**Leaf apoplast metabolites of lettuce one day after Escherichia coli O157:H7 inoculation, by reverse-phase LC-MS/MS**

Leaves of many lettuce genotypes were dipped in, and syringe-infiltrated with, a washed suspension of Escherichia coli O157:H7, a human pathogen that can survive on and inside leafy greens. One day later apoplastic washing fluid, which samples the space between leaf cells, was collected and analysed by reverse-phase liquid chromatography–tandem mass spectrometry.

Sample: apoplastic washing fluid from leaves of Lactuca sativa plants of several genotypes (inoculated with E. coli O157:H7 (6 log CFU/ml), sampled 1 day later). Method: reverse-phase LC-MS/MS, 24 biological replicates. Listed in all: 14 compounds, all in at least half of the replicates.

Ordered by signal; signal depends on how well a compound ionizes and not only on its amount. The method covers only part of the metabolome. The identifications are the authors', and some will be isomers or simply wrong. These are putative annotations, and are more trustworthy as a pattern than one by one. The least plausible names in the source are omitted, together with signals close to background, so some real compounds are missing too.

• Leucine
• Phe-Leu
• Isoleucine
• Tryptophan
• Adenosine
• Phe-Val
• Leu-Val
• Adenine
• Ile-Val
• Leu-Leu
• Ile-Ile
• Citramalic acid
• Cytidine
• Chicoric acid

Leucine ranks highest, followed by the dipeptide Phe-Leu, isoleucine and tryptophan. Chicoric acid, a caffeic acid ester typical of lettuce and related Asteraceae, and citramalic acid are detected at low levels. Dipeptides built from leucine, isoleucine and valine are hard to tell apart by mass spectrometry, so their exact identities are tentative.